MG 18:3

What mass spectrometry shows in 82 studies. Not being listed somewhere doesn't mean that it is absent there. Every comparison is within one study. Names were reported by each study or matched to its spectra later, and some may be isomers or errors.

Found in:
blood serum (Mus musculus) [7 studies]
blood plasma (Homo sapiens) [6 studies]
blood serum (Homo sapiens) [4 studies]
feces (Homo sapiens) [3 studies]
feces (Mus musculus) [3 studies]
cecal contents (Mus musculus) [3 studies]
leaf (Arabidopsis thaliana) [2 studies]
leaf (Camellia sinensis) [2 studies]
root (Glycine max) [2 studies]
breast milk (Homo sapiens) [2 studies]
blood plasma (Mus musculus) [2 studies]
liver (Mus musculus) [2 studies]
quadriceps muscle (Mus musculus) [2 studies]
shoot (Arabidopsis thaliana) [1 study]
whole plant (Arabidopsis thaliana) [1 study]
leaf (Arachis hypogaea) [1 study]
leaf (Avena sativa) [1 study]
grain (Avena sativa) [1 study]
whole organism (Bombyx mori) [1 study]
leaf (Brassica rapa) [1 study]
leaf (Camellia lanceoleosa) [1 study]
root (Camellia lanceoleosa) [1 study]
stem (Camellia lanceoleosa) [1 study]
flower (Camellia lanceoleosa) [1 study]
seed coat (Camellia lanceoleosa) [1 study]
inflorescence (Cannabis sativa) [1 study]
pericarp (Capsicum annuum) [1 study]
placenta (Capsicum annuum) [1 study]
calyx (Capsicum annuum) [1 study]
fruit stalk (Capsicum annuum) [1 study]
leaf (Chimonobambusa quadrangularis) [1 study]
cultured cells (Chlamydomonas reinhardtii) [1 study]
cultured cells (Chlorella) [1 study]
cultured cells (Chlorella sp.) [1 study]
pistil (Clematis) [1 study]
root (Cucurbita pepo) [1 study]
feces (Felis catus) [1 study]
leaf (Ginkgo biloba) [1 study]
colostrum (Homo sapiens) [1 study]
bronchial epithelial lining fluid (Homo sapiens) [1 study]
sputum (Homo sapiens) [1 study]
pancreas (Homo sapiens) [1 study]
seed (Medicago truncatula) [1 study]
colon contents (Mus musculus) [1 study]
feces (Mus musculus with Limosilactobacillus fermentum) [1 study]
gastrocnemius muscle (Mus musculus) [1 study]
milk (Mus musculus) [1 study]
lung (Mus musculus) [1 study]
gut contents (Mus musculus) [1 study]
epididymal white adipose tissue (Mus musculus) [1 study]
skeletal muscle (Mus musculus) [1 study]
visceral white adipose tissue (Mus musculus) [1 study]
placenta (Mus musculus) [1 study]
fetal serum (Mus musculus) [1 study]
brown adipose tissue (Mus musculus) [1 study]
heart (Mus musculus) [1 study]
leaf (Nicotiana benthamiana) [1 study]
root (Nicotiana tabacum) [1 study]
grain (Oryza sativa) [1 study]
root (Paeonia lactiflora) [1 study]
rhizome (Paris fargesii) [1 study]
rhizome (Paris forrestii) [1 study]
rhizome (Paris polyphylla) [1 study]
rhizome (Paris polyphylla var. yunnanensis) [1 study]
leaf (Populus deltoides) [1 study]
phloem (Populus deltoides) [1 study]
cultured cells (Pseudo-nitzschia multistriata) [1 study]
cecal content (Rattus norvegicus) [1 study]
blood serum (Rattus norvegicus) [1 study]
fruit (Solanum lycopersicum) [1 study]
leaf (Solanum lycopersicum) [1 study]
leaf (Solanum tuberosum) [1 study]
leaf (Solanum tuberosum with Phytophthora infestans) [1 study]
blood serum (Sus scrofa) [1 study]
anther (Triticum aestivum with Fusarium graminearum) [1 study]
leaf (Vitis vinifera) [1 study]
leaf (Zea mays) [1 study]
pasture forage (microbial community) [1 study]

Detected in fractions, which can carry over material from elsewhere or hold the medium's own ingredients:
fruit, extracellular vesicles (Hippophae rhamnoides) [1 study]

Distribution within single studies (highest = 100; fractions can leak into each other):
Capsicum annuum: fruit stalk 100, pericarp 97, calyx 48, placenta 11, down to seed 2
Camellia lanceoleosa: stem 100, seed coat 41, root 23, leaf 19, down to seed kernel 2

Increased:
antibiotic treatment vs untreated — feces of female C57BL/6J mice — 1.6-fold (n=8)
black rice varieties vs red rice varieties — mature unmilled grains of Asian rice (Oryza sativa) varieties — 10-fold (n=24)
low- vs high-DBP-accumulation variety, both in DBP-contaminated soil — leaves of 45-day-old pot-grown choysum (Brassica rapa var. parachinensis) — 1.8-fold (n=6)
48 h re-watering vs 96 h PEG-6000 osmotic stress — leaves of Zea mays B73 seedlings — 1.9-fold (n=3)
P. infestans 96 hpi vs before inoculation, resistant cultivar Ziyun No.1 — leaves of potato (Solanum tuberosum) plantlets — 1.8-fold (n=6)

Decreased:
Fusarium graminearum co-culture 24 h vs 0 h — anthers of Triticum aestivum plants at flowering — 9.5-fold (n=3)
acute GvHD onset vs no GvHD, both after allogeneic stem cell transplant — EDTA blood plasma of adults — 1.5-fold (n=12)
red rice varieties vs brown rice varieties — mature unmilled grains of Asian rice (Oryza sativa) varieties — 12-fold (n=4)
PDAC tumor vs non-tumor pancreatic tissue — pancreatic tissue from patients with pancreatic ductal adenocarcinoma — 6.9-fold (n=33)
chemical plus bio-organic fertilizer vs chemical fertilizer alone — roots of Nicotiana tabacum plants grown in rhizoboxes — 2-fold (n=3)
200 mM NaCl vs water (1 day) — roots of Cucurbita pepo cv. Xinhu 105 seedlings — 1.8-fold (n=3)
100 ng/ml tunicamycin vs 0.01% DMSO mock, ire1a ire1b double mutant — shoots of 14-day-old Arabidopsis thaliana seedlings grown in vitro — 1.6-fold (n=6)
high-fat diet vs standard diet, wild type — skeletal muscle of adult male C57BL/6J mice — 2.3-fold (n=5)

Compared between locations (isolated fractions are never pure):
phloem vs leaf, untreated trees — Populus deltoides — 3.6-fold lower (n=3)
placenta vs pericarp — Capsicum annuum — 8.4-fold lower (n=3)
seed vs pericarp — Capsicum annuum — 41-fold lower (n=3)
seed kernel vs seed coat — Camellia lanceoleosa — 25-fold lower (n=3)
stem vs leaf — Camellia lanceoleosa — 4.8-fold higher (n=3)